Polar metabolites and lipids of human U87 and U251 glioma cells, HILIC positive-ion LC-MS

Human glioblastoma lines U87 and U251 were cultured in serum-supplemented DMEM, with or without the iron chelator deferoxamine, which deprives cells of iron and mimics hypoxia. Methanol extracts of the cells were analysed by hydrophilic interaction chromatography with positive-ion mass spectrometry. Treated and untreated cells of both lines are pooled here.

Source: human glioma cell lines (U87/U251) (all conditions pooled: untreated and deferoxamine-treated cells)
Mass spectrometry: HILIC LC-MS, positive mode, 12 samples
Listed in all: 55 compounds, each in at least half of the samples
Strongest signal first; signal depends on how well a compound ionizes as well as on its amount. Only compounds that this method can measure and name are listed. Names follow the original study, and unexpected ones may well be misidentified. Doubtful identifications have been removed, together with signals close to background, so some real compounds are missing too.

Choline; Pantothenic acid; PC 16:0_18:1; Thiamine; PC 14:0_18:1; PC 16:0_18:2; PC 18:1_18:2; Creatinine; 5'-Methylthioadenosine; Valine; LPC 18:1; Creatine; SM 34:1;O2; Leucine.
Adenosine; PC P-16:0/16:0; SM 18:1;O2/14:0; PC O-18:1/16:0; LPC 18:2; PE 18:1_18:1; Tryptophan; N-Acetylputrescine; LPC 16:1; LPE P-16:0; PE P-16:0/20:4; Methionine; PC P-16:0/20:4; CAR 16:0.
SM 33:1;O2; LPE 16:0; SM 18:0;O2/16:0; CAR 6:0; Pyridoxal; Taurine; CAR 18:1; 3-Hydroxyisovalerylcarnitine; LPE 18:0; PE 18:1_18:2; CAR 18:0; HexCer 18:1;O2/16:0; Putrescine; Cer 18:1;O2/16:0.
LPE 20:4; LPE 18:1; Cer 18:1;O2/24:1; Tyrosine; PE P-18:0/18:2; PE 18:0_22:6; LPC 20:4; CAR 14:0; Glutamic acid; Riboflavin; CAR 16:1; 2-Aminoadipic acid; PE P-16:0/18:2.

Choline heads the list, and membrane phosphatidylcholines such as PC 16:0_18:1 follow, alongside sphingomyelins, ceramides and a series of acylcarnitines. Choline, thiamine and pantothenic acid are all ingredients of the culture medium. Creatine and creatinine are also prominent.